## Small molecules in serum of control Wistar rats, negative-ion LC-MS

Serum was drawn by cardiac puncture from adult Wistar rats given plain drinking water. They were controls in a study of alcohol dependence and withdrawal, in which other rats drank 6% ethanol for five weeks. Metabolites were extracted with cold methanol and profiled by reverse-phase UPLC coupled to an Orbitrap mass spectrometer in negative-ion mode.

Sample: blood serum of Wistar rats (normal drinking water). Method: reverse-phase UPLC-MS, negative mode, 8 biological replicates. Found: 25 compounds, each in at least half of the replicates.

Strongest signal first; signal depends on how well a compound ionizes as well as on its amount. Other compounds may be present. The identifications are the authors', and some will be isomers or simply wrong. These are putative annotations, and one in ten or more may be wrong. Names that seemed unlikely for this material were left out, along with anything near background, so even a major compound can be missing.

1. Gluconic acid
2. Malic acid
3. Citric acid
4. Succinic acid
5. Histidine
6. 3-Hydroxy-3-methylglutaric acid
7. Pyruvic acid
8. 2-Oxoglutaric acid
9. Indoxyl sulfate
10. Aconitic acid
11. p-Cresol sulfate
12. S1P
13. N-Acetylalanine
14. Glutaric acid
15. 2-Hydroxy-3-methylbutyric acid
16. LPI 18:1
17. Phenyllactic acid
18. Uridine
19. Deoxyuridine
20. 3-Hydroxydecanoic acid
21. 3-Hydroxyoctanoic acid
22. Glycocholic acid
23. Daidzein
24. Kynurenic acid
25. Tauroursodeoxycholic acid | detected in 7 of 8

Organic acids of central carbon metabolism stand out, including citric, malic, succinic, 2-oxoglutaric, aconitic and pyruvic acid. Indoxyl sulfate and p-cresol sulfate are made by the host from tryptophan and tyrosine products of gut bacteria. Daidzein is a soy isoflavone that most likely comes from the chow.